## Metabolites detected in human feces from patients with choledocholithiasis and cholangitis and from healthy controls, positive-ion LC-MS

Stool samples came from patients with common bile duct stones complicated by cholangitis and from healthy people. Small molecules were extracted with methanol and water and measured by reverse-phase liquid chromatography–mass spectrometry in positive ion mode. Fecal metabolites mix dietary compounds, host secretions such as bile, and products of gut bacteria. Patients and controls are combined here, so the list shows what is detectable in stool, not how the groups differ.

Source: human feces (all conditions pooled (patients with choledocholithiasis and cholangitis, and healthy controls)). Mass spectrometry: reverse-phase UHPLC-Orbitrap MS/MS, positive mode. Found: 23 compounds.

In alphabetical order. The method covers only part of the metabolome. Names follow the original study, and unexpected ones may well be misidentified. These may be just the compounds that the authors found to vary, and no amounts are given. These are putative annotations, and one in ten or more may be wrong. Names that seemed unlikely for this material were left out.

  5'-Deoxyadenosine
  5-(3',5'-Dihydroxyphenyl)-gamma-valerolactone
  7-Dehydrocholesterol
  Arg-Lys
  Caffeine
  CAR 16:0
  Cer 18:1;O2/16:0
  Glycodeoxycholic acid
  Ile-Lys
  Ile-Pro
  Linoleoyl ethanolamide
  LPC 18:2
  Lys-Leu
  Met-Pro
  N-Acetylhistidine
  Oleoyl ethanolamide
  Palmitoylethanolamide
  Phe-Ile
  Stearoyl ethanolamide
  Stercobilin
  Taurodeoxycholic acid
  Val-Ile
  Val-Lys

Stercobilin, the pigment that gives stool its colour, is formed when gut bacteria reduce bilirubin excreted in bile, and glycodeoxycholic and taurodeoxycholic acids are conjugated forms of a secondary bile acid made by bacteria. Diet is visible through caffeine and 5-(3',5'-dihydroxyphenyl)-gamma-valerolactone, a bacterial breakdown product of flavan-3-ols from foods such as tea and cocoa. The many dipeptides are likely remnants of protein digestion, though isomeric residues such as leucine and isoleucine cannot be told apart reliably by mass alone.